Reversed-phase metabolites and lipids in whole saliva of caries-free young adults

Whole saliva was collected from caries-free Chinese college students who had fasted for two hours and rinsed with sterile water, and who had no fluorosis, periodontitis or recent antibiotic use. Less polar metabolites, fatty acids and lysophospholipids were measured by reversed-phase chromatography with targeted multiple reaction monitoring against reference standards. The saliva metabolome reflects host secretions, diet and the metabolism of the oral microbiota.

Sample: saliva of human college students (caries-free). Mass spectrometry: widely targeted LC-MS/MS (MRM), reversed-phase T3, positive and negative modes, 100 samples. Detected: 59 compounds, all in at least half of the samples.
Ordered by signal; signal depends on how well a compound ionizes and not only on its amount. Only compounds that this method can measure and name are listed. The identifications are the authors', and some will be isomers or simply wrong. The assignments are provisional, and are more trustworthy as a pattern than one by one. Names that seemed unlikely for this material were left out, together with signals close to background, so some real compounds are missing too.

1. Palmitic acid
2. Caffeine
3. Indolelactic acid
4. Glycerol 3-phosphate
5. FA 16:1
6. Phe-Glu
7. 1-Methylguanine
8. Ser-Leu
9. FA 18:2
10. Phenyllactic acid
11. CAR 4:0
12. Hydrocinnamic acid
13. 3-Hydroxyphenylacetic acid
14. Indole-3-acetic acid
15. 2-Hydroxyisocaproic acid
16. Ile-Asp
17. N-Acetylphenylalanine
18. Cyclo(Pro-Val)
19. Lauric acid
20. 2-Hydroxyglutaric acid
21. CAR 5:0
22. 12-HETE
23. p-Cresol — detected in 98 of 100
24. LPE 16:0
25. Ser-Phe
26. Ile-Lys
27. Asp-Tyr
28. LPE 18:1
29. N6,N6,N6-Trimethyllysine
30. Stachydrine
31. LPC O-16:0
32. CAR 3:0
33. 12,13-DiHOME or 9,10-DiHOME
34. Palmitoylethanolamide
35. Arachidonic acid
36. Glu-Tyr
37. LPE 20:4
38. LPC O-18:1
39. LPE 18:0
40. Indole-3-propionic acid
41. Glu-Leu — detected in 99 of 100
42. LPE 16:1
43. FA 22:6
44. LPC O-18:0
45. Vanillylmandelic acid
46. Cyclo(His-Pro)
47. CAR 10:0 — detected in 99 of 100
48. CAR 16:0 — detected in 99 of 100
49. Indoxyl sulfate
50. Phenylacetylglycine
51. LPE 22:6 — detected in 99 of 100
52. 1,3-Dimethyluric acid — detected in 99 of 100
53. FA 18:1
54. N-Acetylmethionine — detected in 99 of 100
55. 15-HETE
56. FMN
57. Ferulic acid — detected in 99 of 100
58. Deoxyuridine — detected in 99 of 100
59. Myristic acid

Several aromatic compounds that bacteria make from amino acids are detected, including indolelactic, phenyllactic, hydrocinnamic, 3-hydroxyphenylacetic and indole-3-acetic acids and p-cresol. Caffeine ranks near the top and most likely comes from the participants' diet. Free fatty acids such as palmitic acid are also common background compounds in lipid analyses, so their high rank should be read with some caution.